Title: Fecal short-chain fatty acids in mice after linezolid compared with saline

Female C57BL/6J mice were given the oxazolidinone linezolid (60 mg/kg subcutaneously twice a day) or saline for five days. Feces were collected at day 7, after a 36-hour washout. Linezolid blocks bacterial protein synthesis and acts mainly on Gram-positive bacteria. Fecal short-chain fatty acids were measured by targeted LC-MS.

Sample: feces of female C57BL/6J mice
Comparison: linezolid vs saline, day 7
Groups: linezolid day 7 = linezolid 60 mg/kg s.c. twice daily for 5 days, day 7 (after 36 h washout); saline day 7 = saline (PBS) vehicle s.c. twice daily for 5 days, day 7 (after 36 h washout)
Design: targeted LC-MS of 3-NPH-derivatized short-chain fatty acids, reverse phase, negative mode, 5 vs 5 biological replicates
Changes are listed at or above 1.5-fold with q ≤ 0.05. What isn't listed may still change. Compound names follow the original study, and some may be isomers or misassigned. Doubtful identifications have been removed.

Of 7 compounds compared, none was higher and 7 lower in “linezolid day 7” than in “saline day 7”.

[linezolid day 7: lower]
{"Name": "Valeric acid", "Fold": "710×", "Replicates agreeing": "5/5"}
{"Name": "Butyric acid", "Fold": "500×", "Replicates agreeing": "5/5"}
{"Name": "Propionic acid", "Fold": "220×", "Replicates agreeing": "5/5"}
{"Name": "Isobutyric acid", "Fold": "120×", "Replicates agreeing": "5/5"}
{"Name": "Isovaleric acid", "Fold": "83×", "Replicates agreeing": "5/5"}
{"Name": "2-Methylbutyric acid", "Fold": "74×", "Replicates agreeing": "5/5"}
{"Name": "Acetic acid", "Fold": "21×", "Replicates agreeing": "5/5"}

Every acid measured went down, most strongly valerate and butyrate, which are made largely by Gram-positive Firmicutes. Acetate changed least, though still by about twentyfold. Many treated samples were close to the detection limit, so the largest folds are approximate.